Title: gamma-Glutamyl-S-allylcysteine

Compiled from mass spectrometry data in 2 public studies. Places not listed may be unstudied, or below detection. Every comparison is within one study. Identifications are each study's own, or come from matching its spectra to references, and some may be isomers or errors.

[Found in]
plant-based burger (Cicer arietinum with Beta vulgaris with Daucus carota with Allium cepa with Allium sativum with Avena sativa with Manihot esculenta)	1 study
fermented vegetable (microbial community with Brassica napus with Allium chrysanthum)	1 study

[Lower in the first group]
fermentation day 5 vs day 0 — Huang Suan fermented vegetable made from young rapeseed pods and Allium chrysanthum — 4.4x (n=3)
fermentation day 10 vs day 0 — Huang Suan fermented vegetable made from young rapeseed pods and Allium chrysanthum — 3.4x (n=3)
fermentation day 15 vs day 0 — Huang Suan fermented vegetable made from young rapeseed pods and Allium chrysanthum — 3x (n=3)
fermentation day 20 vs day 0 — Huang Suan fermented vegetable made from young rapeseed pods and Allium chrysanthum — 4.1x (n=3)